Title: PG 18:1_22:6

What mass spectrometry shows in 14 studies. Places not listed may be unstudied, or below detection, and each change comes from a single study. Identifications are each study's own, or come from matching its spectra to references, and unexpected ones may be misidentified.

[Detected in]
  liver (Mus musculus)	4 studies
  heart (Mus musculus)	2 studies
  blood serum (Mus musculus)	2 studies
  brain (Eleutheronema tetradactylum)	1 study
  breast cancer xenograft (Homo sapiens with Mus musculus)	1 study
  breast cancer xenograft (Homo sapiens with Mus musculus with Gallus gallus)	1 study
  colon (Macaca fascicularis)	1 study
  skin wound (Mus musculus)	1 study
  colon (Mus musculus)	1 study
  cerebral cortex (Mus musculus)	1 study

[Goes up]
  human primary triple-negative breast cancer patient-derived xenograft tumour tissue | day 9 vs day 2 on chick CAM, fresh fragments | 2.6x (n=3)
  human primary triple-negative breast cancer patient-derived xenograft tumour tissue | day 9 vs day 2 of ex vivo slice culture | 2.2x (n=3)

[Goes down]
  human primary triple-negative breast cancer patient-derived xenograft tumour tissue | chick CAM engraftment vs ex vivo slice culture, day 9 | 3.2x (n=3)
  biofilm-infected diabetic skin wound tissue of C57BL/6J mice | Rhein hydrogel vs vehicle | 1.7x (n=3)